Adenylyl-(3'-5')-uridine

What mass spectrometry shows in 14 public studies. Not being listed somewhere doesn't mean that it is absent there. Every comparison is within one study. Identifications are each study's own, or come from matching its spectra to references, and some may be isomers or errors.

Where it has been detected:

feces (Homo sapiens); 2 studies
taproot (Beta vulgaris); 1 study
feces (Felis catus); 1 study
skin (Homo sapiens); 1 study
patient-derived xenograft tumor (Homo sapiens with Mus musculus); 1 study
breast tumor (Homo sapiens); 1 study
pancreas (Homo sapiens); 1 study
MSIE cells (Mus musculus); 1 study
cecal contents (Mus musculus); 1 study
prostate (Mus musculus); 1 study
placenta (Mus musculus); 1 study
fetal serum (Mus musculus); 1 study
brain (Mus musculus); 1 study
liver (Mus musculus); 1 study
feces (Mus musculus); 1 study
cecal content (Rattus norvegicus); 1 study

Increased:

Hi-MYC vs wild type, both on high-fat diet [dorsolateral prostate lobes of 24-week-old FVB mice]: 2-fold (n=6)

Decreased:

antibiotic treatment vs untreated [feces of female C57BL/6J mice]: quantified only in control (n=8)
40 d storage at 12 °C vs at harvest [taproots of greenhouse-grown sugarbeet (Beta vulgaris) plants]: 3-fold (n=6)
120 d storage at 12 °C vs at harvest [taproots of greenhouse-grown sugarbeet (Beta vulgaris) plants]: 2.8-fold (n=6)
storage at 12 °C vs 5 °C, both for 120 d [taproots of greenhouse-grown sugarbeet (Beta vulgaris) plants]: 2.7-fold (n=6)